**Histamine**

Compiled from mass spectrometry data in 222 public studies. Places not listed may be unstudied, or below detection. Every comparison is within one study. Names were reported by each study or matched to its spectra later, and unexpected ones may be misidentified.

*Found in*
  feces (Mus musculus) — 33 studies
  feces (Homo sapiens) — 32 studies
  blood serum (Mus musculus) — 10 studies
  colon contents (Mus musculus) — 8 studies
  liver (Mus musculus) — 8 studies
  cecal contents (Mus musculus) — 7 studies
  rumen fluid (Bos taurus) — 5 studies
  brain (Mus musculus) — 5 studies
  head (Drosophila melanogaster) — 4 studies
  saliva (Homo sapiens) — 4 studies
  feces (Rattus norvegicus) — 4 studies
  cecal contents (Gallus gallus) — 3 studies
  urine (Homo sapiens) — 3 studies
  gastrocnemius muscle (Mus musculus) — 3 studies
  cecal contents (Rattus norvegicus) — 3 studies
  rumen fluid (Bos grunniens) — 2 studies
  feces (Bos taurus) — 2 studies
  rectal contents (Bos taurus) — 2 studies
  rumen fluid (Capra hircus) — 2 studies
  nasal lavage fluid (Homo sapiens) — 2 studies
  heart (Mus musculus) — 2 studies
  intestinal contents (Mus musculus) — 2 studies
  blood plasma (Mus musculus) — 2 studies
  quadriceps muscle (Mus musculus) — 2 studies
  rumen fluid (Ovis aries) — 2 studies
  liver (Rattus norvegicus) — 2 studies
  heart (Sus scrofa) — 2 studies
  intestinal contents (Acrossocheilus fasciatus) — 1 study
  salivary gland (Aedes aegypti) — 1 study
  leaf (Amaranthus caudatus) — 1 study
  leaf (Amaranthus cruentus) — 1 study
  leaf (Amaranthus hypochondriacus) — 1 study
  jejunal contents (Anas platyrhynchos) — 1 study
  whole body (Anopheles coluzzii with Plasmodium falciparum) — 1 study
  taproot (Beta vulgaris) — 1 study
  brain (Bombus terrestris) — 1 study
  whole larva (Bombyx mori) — 1 study
  jejunum (Bos grunniens) — 1 study
  jejunum (Bos grunniens with Escherichia coli) — 1 study
  jejunum (Bos grunniens with Escherichia coli with Pediococcus pentosaceus) — 1 study
  jejunal contents (Bos taurus) — 1 study
  rectal contents (Capra hircus) — 1 study
  uterus (Capra hircus) — 1 study
  intestinal contents (Cyprinus carpio) — 1 study
  carcass (Drosophila melanogaster) — 1 study
  whole body (Drosophila melanogaster) — 1 study
  muscle (Drosophila melanogaster) — 1 study
  brain (Eleutheronema tetradactylum) — 1 study
  hepatopancreas (Eriocheir sinensis) — 1 study
  feces (Felis catus) — 1 study
  lung (Gallus gallus) — 1 study
  lung (Gallus gallus with Avian orthoavulavirus 1) — 1 study
  cecum (Gallus gallus) — 1 study
  jejunal contents (Gallus gallus) — 1 study
  feces (Gallus gallus) — 1 study
  subcutaneous adipose tissue (Gallus gallus domesticus) — 1 study
  choanosome (Geodia barretti) — 1 study
  bronchoalveolar lavage fluid (Homo sapiens with Mycoplasma pneumoniae) — 1 study
  vagina (Homo sapiens) — 1 study
  colostrum (Homo sapiens) — 1 study
  stomach (Homo sapiens) — 1 study
  colon (Homo sapiens) — 1 study
  thrombus (Homo sapiens) — 1 study
  bronchial epithelial lining fluid (Homo sapiens) — 1 study
  sputum (Homo sapiens) — 1 study
  blood serum (Homo sapiens) — 1 study
  skin (Homo sapiens) — 1 study
  patient-derived xenograft tumor (Homo sapiens with Mus musculus) — 1 study
  breast tumor (Homo sapiens) — 1 study
  leukocytes (Homo sapiens) — 1 study
  oropharynx (Homo sapiens) — 1 study
  glioblastoma xenograft (Homo sapiens with Mus musculus) — 1 study
  pancreas (Homo sapiens) — 1 study
  ISE6 cells (Ixodes scapularis) — 1 study
  ISE6 cells (Ixodes scapularis with Anaplasma phagocytophilum) — 1 study
  ISE6 cells (Ixodes scapularis with Borrelia burgdorferi) — 1 study
  ISE6 cells (Ixodes scapularis with Rickettsia buchneri) — 1 study
  intestinal contents (Larimichthys crocea) — 1 study
  anterior insular cortex (Macaca fascicularis) — 1 study
  parietal cortex (Macaca fascicularis) — 1 study
  primary visual cortex (Macaca fascicularis) — 1 study
  colon (Macaca fascicularis) — 1 study
  seed (Medicago truncatula) — 1 study
  intestinal contents (Micropterus salmoides) — 1 study
  hippocampus (Mus musculus) — 1 study
  duodenal contents (Mus musculus) — 1 study
  jejunal contents (Mus musculus) — 1 study
  ileal contents (Mus musculus) — 1 study
  hematopoietic stem cells (Mus musculus) — 1 study
  heart left ventricle (Mus musculus) — 1 study
  feces (Mus musculus with Rhizopus microsporus) — 1 study
  colon (Mus musculus) — 1 study
  hepatocellular carcinoma (Mus musculus) — 1 study
  feces (Mus musculus with Limosilactobacillus fermentum) — 1 study
  left ventricle (Mus musculus) — 1 study
  colorectal tumor (Mus musculus) — 1 study
  lung (Mus musculus) — 1 study
  colonic contents (Mus musculus) — 1 study
  gut contents (Mus musculus) — 1 study
  stomach (Mus musculus) — 1 study
  epididymal white adipose tissue (Mus musculus) — 1 study
  skeletal muscle (Mus musculus) — 1 study
  visceral white adipose tissue (Mus musculus) — 1 study
  prostate (Mus musculus) — 1 study
  placenta (Mus musculus) — 1 study
  fetal serum (Mus musculus) — 1 study
  peritoneal macrophages (Mus musculus) — 1 study
  cerebral cortex (Mus musculus) — 1 study
  striatum (Mus musculus) — 1 study
  articular cartilage (Mus musculus) — 1 study
  abdominal aorta (Oryctolagus cuniculus) — 1 study
  feces (Ovis aries) — 1 study
  rumen contents (Ovis aries) — 1 study
  longissimus dorsi muscle (Ovis aries) — 1 study
  feces (Panthera tigris altaica) — 1 study
  blood serum (Rattus norvegicus) — 1 study
  esophagus (Rattus norvegicus) — 1 study
  kidney (Rattus norvegicus) — 1 study
  intestinal contents (Rattus norvegicus) — 1 study
  urine (Rattus norvegicus) — 1 study
  intestinal contents (Siniperca chuatsi) — 1 study
  choanosome (Stryphnus fortis) — 1 study
  blood serum (Sus scrofa) — 1 study
  feces (Sus scrofa) — 1 study
  cecal content (Sus scrofa) — 1 study
  colon contents (Sus scrofa) — 1 study
  jejunum (Sus scrofa) — 1 study
  jejunal contents (Sus scrofa) — 1 study
  feces (Trachemys scripta elegans) — 1 study
  hindgut (microbial community with Bombus terrestris) — 1 study

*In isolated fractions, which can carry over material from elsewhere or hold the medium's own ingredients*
  duodenum, mucus (Camelus bactrianus) — 1 study
  jejunum, mucus (Camelus bactrianus) — 1 study
  ileum, mucus (Camelus bactrianus) — 1 study
  seawater, dissolved metabolites (Gorgonia ventalina) — 1 study
  neurovascular unit-on-a-chip, culture medium (Homo sapiens) — 1 study
  cultured cells, culture medium (Klebsiella aerogenes) — 1 study
  seawater, dissolved metabolites (Plexaura homomalla) — 1 study
  seawater, dissolved metabolites (Porites astreoides) — 1 study
  seawater, dissolved metabolites (Pseudodiploria strigosa) — 1 study
  seawater, dissolved metabolites (Ramicrusta textilis) — 1 study
  seawater, dissolved metabolites (Siderastrea siderea) — 1 study
  gut microbiome culture, culture medium (microbial community) — 1 study
  seawater, dissolved metabolites (microbial community) — 1 study
  coral reef seawater, dissolved fraction (microbial community) — 1 study
  anaerobic digester, supernatant (microbial community) — 1 study

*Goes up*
  total lung irradiation vs no irradiation [feces of mice]: 28-fold (n=6)
  high-dose Zhuyu pill (1.2 g/kg) vs untreated, both with ANIT cholestasis [feces of male Sprague-Dawley rats]: 28-fold (n=6)
  myocardial ischemia-reperfusion (infarct border zone) vs sham [left ventricular myocardium of male C57BL/6J mice]: 1.9-fold (n=8)
  GABA during elicitation vs no GABA, both M1-polarized for 12 h [thioglycolate-elicited peritoneal macrophages of mice, adherence-purified in culture]: 1.7-fold (n=6)
  2 months old vs newborn [uterus of female Jining Gray goats]: 3.1-fold (n=5)

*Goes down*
  Charles River (hyperparasitemia-susceptible) vs Jackson (resistant) vendor mice [cecal content of 7-week-old female C57BL/6 mice]: 4.4-fold (n=6)
  Envigo (hyperparasitemia-susceptible) vs Jackson (resistant) vendor mice [cecal content of 7-week-old female C57BL/6 mice]: 8-fold (n=6)
  left-sided tubular adenocarcinoma vs matched normal colon [left colon tissue from colorectal cancer patients]: 2-fold (n=10)
  right-sided mucinous adenocarcinoma vs normal right colon [right colon tissue from colorectal cancer patients]: 2.3-fold (n=10)
  fecal microbiota transplantation vs saline, both after total lung irradiation [feces of mice]: 7.8-fold (n=6)
  pseudorabies virus infection (2 dpi) vs uninfected [feces of mice]: 3.9-fold (n=4)
  high-fat diet vs control diet [feces of mice]: 9.8-fold (n=3)
  ANIT-induced cholestasis vs vehicle control [feces of male Sprague-Dawley rats]: 8.2-fold (n=6)
  anemia of chronic renal failure vs healthy controls [feces of adults]: 5.8-fold (n=20)
  antibiotic treatment vs untreated [feces of female C57BL/6J mice]: quantified only in control (n=8)
  cultivar Hopi Red Dye vs Golden Giant [leaves of 2-month-old greenhouse-grown Amaranthus cruentus plants]: 3.6-fold (n=3)
  postnatal day 3 vs embryonic day 18 [lenses of wild-type C57BL/6J mice]: quantified only in E18 (n=4)
  acute wound edge day 1 vs unwounded skin [skin biopsies from the lower leg of older human adults]: 1.7-fold (n=13)
  acute wound edge day 7 vs unwounded skin [skin biopsies from the lower leg of older human adults]: 2.7-fold (n=13)

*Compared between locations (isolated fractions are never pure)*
  ileal vs duodenal Peyer's patches [Camelus bactrianus mucus]: 6.7-fold lower (n=6)